## Lipids of the mouse brain hemisphere 5 days after transient middle cerebral artery occlusion compared with sham surgery

Adult male mice underwent transient middle cerebral artery occlusion, a model of ischemic stroke, or a sham operation. After 5 days, the brains were cleared of blood by perfusion and the ischemic hemisphere (or, after sham surgery, the corresponding hemisphere) was collected. The stroke mice had also received control (empty) liposomes as a vehicle. Lipids were profiled by reverse-phase LC-MS in negative ion mode.

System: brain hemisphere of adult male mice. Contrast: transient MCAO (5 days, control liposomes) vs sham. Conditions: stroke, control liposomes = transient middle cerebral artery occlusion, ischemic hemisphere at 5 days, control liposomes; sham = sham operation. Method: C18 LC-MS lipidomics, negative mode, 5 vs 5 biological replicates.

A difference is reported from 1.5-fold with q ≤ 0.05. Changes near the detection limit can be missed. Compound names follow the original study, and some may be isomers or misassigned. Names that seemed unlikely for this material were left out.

Of 40 compounds tested, 2 were higher and none lower in “stroke, control liposomes” than in “sham”.

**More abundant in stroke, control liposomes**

| Compound | Fold | Same direction in |
| --- | --- | --- |
| PC O-16:0_20:4 | 2.8x | 5/5 |
| PC P-16:0_20:4 | 2.1x | 5/5 |

Two lipids that rose after stroke are ether-linked phosphatidylcholines with an arachidonoyl chain: an alkyl-ether form (PC O-16:0_20:4) and a plasmalogen form (PC P-16:0_20:4). At 5 days the ischemic hemisphere holds dying tissue and infiltrating immune cells, so changes can reflect shifts in cell composition as well as changes in metabolism. Only a small panel of identified phospholipids was tested.